== Metabolites identified in mouse serum around blast traumatic brain injury, with and without gut microbiota depletion ==

Serum was taken from ordinary mice and from mice whose gut bacteria had been largely removed with antibiotics (pseudo-germ-free). Samples were collected before a blast-induced traumatic brain injury and at 24 hours and 7 days afterwards, then surveyed by untargeted liquid chromatography–mass spectrometry. The study centres on 20-HETE, an arachidonic acid metabolite made by cytochrome P450 omega-hydroxylases, as a link between gut microbes, brain inflammation and anxiety after injury. The list gathers the compounds named across all of these samples together.

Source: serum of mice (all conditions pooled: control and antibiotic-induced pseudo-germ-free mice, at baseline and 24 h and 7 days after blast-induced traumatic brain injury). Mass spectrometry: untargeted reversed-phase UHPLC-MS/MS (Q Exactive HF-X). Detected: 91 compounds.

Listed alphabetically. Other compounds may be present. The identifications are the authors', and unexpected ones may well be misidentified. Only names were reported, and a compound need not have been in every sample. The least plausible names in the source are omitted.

1-Methylhistamine; 2-Hydroxy-3-methylbutyric acid; 2-Hydroxyglutaric acid; 2-Methylbutyrylcarnitine; 3-Hydroxybutyric acid; 3-Hydroxyphenylacetic acid sulfate; 3-Methylcrotonylglycine; 3H-Indole-3-propanoic acid, alpha-amino-; 4-Hydroxyphenyllactic acid; 4-Pyridoxic acid; 5'-Methylthioadenosine; 5-Hydroxytryptophan; 9,10-DiHOME; Adenosine; Allantoin; Aspartic acid; Azelaic acid; Betaine; CAR 10:0; CAR 14:0; CAR 16:0; CAR 2:0.
CAR 3:0; CAR 4:0; CAR 4:0;OH; CAR 6:0; CAR 8:0; Carnitine; Cholic acid; Citric acid; Citrulline; Creatine; Creatinine; Daidzein; Equol 4'-O-glucuronide; gamma-Glu-Leu; gamma-Glu-Tyr; gamma-Glu-Val; Glutamic acid; Glutamine; Glutaric acid; Glycerophosphocholine; Hippuric acid; Histidine.
Indolelactic acid; Indoxyl sulfate; Isocitric acid; LPC 14:0; LPC 16:0; LPC 16:1; LPC 17:0; LPC 18:0; LPC 18:1; LPC 18:2; LPC 18:3; LPC 20:1; LPC 20:2; LPC 20:3; LPC 20:4; LPC 22:6; LPE 16:0; LPE 18:0; LPE 18:1; LPE 20:4; Malic acid; N1-Methyl-2-pyridone-5-carboxamide.
N1-Methyl-4-pyridone-3-carboxamide; N6,N6,N6-Trimethyllysine; Nicotinamide; Pantothenic acid; PC 16:0_18:2; PC 16:0_22:6; PC 18:1_22:6; Phenol sulfate; Phenylacetylglycine; Phenylalanine; Phosphate; Pipecolic acid; Proline; S1P; Serine; Serotonin; Sphinganine; Sphingosine; Taurine; Threonine; Trimethylamine N-oxide; Tyrosine.
Uracil; Uric acid; Valine.

Besides amino acids, short- to long-chain acylcarnitines and many lysophosphatidylcholines, the list holds several compounds that depend on gut microbes, such as indoxyl sulfate, hippuric acid, phenylacetylglycine, indolelactic acid and trimethylamine N-oxide. Daidzein and an equol glucuronide most likely come from soy in the chow, with equol itself being a bacterial product. 20-HETE is not among the names in this list.